== Deoxynivalenol versus water on spikelets of a near-isogenic wheat line (Triticum aestivum) after 24 h ==

Ears of a near-isogenic spring wheat line were treated at flowering with deoxynivalenol (DON), the trichothecene virulence toxin of Fusarium graminearum, or with water. DON binds the ribosome and stalls translation. The line belongs to a set derived from a resistant and a susceptible parent and differing in the head blight resistance loci Fhb1 and Qfhs.ifa-5A. The treated spikelets with their rachis were taken a day later for GC-MS analysis of primary metabolites.

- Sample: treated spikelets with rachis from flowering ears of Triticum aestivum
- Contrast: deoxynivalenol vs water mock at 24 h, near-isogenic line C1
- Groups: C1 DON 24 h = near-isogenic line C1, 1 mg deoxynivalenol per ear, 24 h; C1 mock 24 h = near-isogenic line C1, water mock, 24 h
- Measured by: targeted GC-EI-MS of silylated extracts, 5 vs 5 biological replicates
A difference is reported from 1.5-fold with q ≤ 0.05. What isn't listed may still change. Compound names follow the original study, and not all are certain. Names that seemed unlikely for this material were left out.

Of 48 compounds tested, 8 were higher and 3 lower in “C1 DON 24 h” than in “C1 mock 24 h”.

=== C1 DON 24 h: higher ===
name	factor	same_direction_in
Lysine	4.6×	5/5
Isoleucine	2.5×	5/5
Putrescine	2.2×	5/5
Proline	2×	5/5
Tryptophan	1.9×	5/5
Valine	1.8×	5/5
Tyrosine	1.7×	5/5
Phenylalanine	1.7×	5/5

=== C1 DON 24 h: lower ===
metabolite	factor	same_direction_in
Mannitol	1.9×	4/4
Fructose 6-phosphate	1.7×	5/5
Fructose	1.5×	5/5

Lysine shows the largest rise. Isoleucine, putrescine, proline, valine and the aromatic amino acids also increase. Mannitol, fructose 6-phosphate and fructose are lower.